Liver polar metabolites across normal and high-fat diets with or without Pediococcus acidilactici YH-15 in rats

Rats were fed either a normal or a high-fat diet. Some rats on each diet also received the candidate probiotic Pediococcus acidilactici YH-15, and on the high-fat diet it was given either short-term or long-term. Liver extracts were analysed by hydrophilic interaction LC-MS in negative ion mode, and each compound's level is shown relative to the group where it was highest.

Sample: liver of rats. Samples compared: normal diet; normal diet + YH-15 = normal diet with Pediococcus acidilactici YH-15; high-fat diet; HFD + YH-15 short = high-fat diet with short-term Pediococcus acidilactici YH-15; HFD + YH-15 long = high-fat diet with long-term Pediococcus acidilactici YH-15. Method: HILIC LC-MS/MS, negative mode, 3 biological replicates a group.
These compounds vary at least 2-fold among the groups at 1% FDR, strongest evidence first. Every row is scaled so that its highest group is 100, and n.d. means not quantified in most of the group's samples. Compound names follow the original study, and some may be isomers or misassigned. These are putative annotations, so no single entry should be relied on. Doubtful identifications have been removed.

- Phenol sulfate: normal diet = 100, normal diet + YH-15 = 82, high-fat diet = 3, HFD + YH-15 short = 83, HFD + YH-15 long = 56
- CMP-N-acetylneuraminic acid: normal diet = 20, normal diet + YH-15 = 14, high-fat diet = 100, HFD + YH-15 short = 100, HFD + YH-15 long = 20
- 2-Aminoadipic acid: normal diet = 19, normal diet + YH-15 = 100, high-fat diet = 18, HFD + YH-15 short = 15, HFD + YH-15 long = 15
- 2-Hydroxy-3-methylbutyric acid: normal diet = 41, normal diet + YH-15 = 24, high-fat diet = 100, HFD + YH-15 short = 76, HFD + YH-15 long = 24
- Hydroxyisocaproic acid: normal diet = 45, normal diet + YH-15 = 26, high-fat diet = 95, HFD + YH-15 short = 100, HFD + YH-15 long = 26
- LPE 18:0: normal diet = 73, normal diet + YH-15 = 79, high-fat diet = 100, HFD + YH-15 short = 51, HFD + YH-15 long = 47

Phenol sulfate, a host conjugate of the gut bacterial product phenol, is much lower in the high-fat group than in every other group. Branched-chain hydroxy acids such as 2-hydroxy-3-methylbutyric acid and hydroxyisocaproic acid, together with CMP-N-acetylneuraminic acid, are highest on the high-fat diet without treatment or with short-term YH-15, and low with long-term treatment.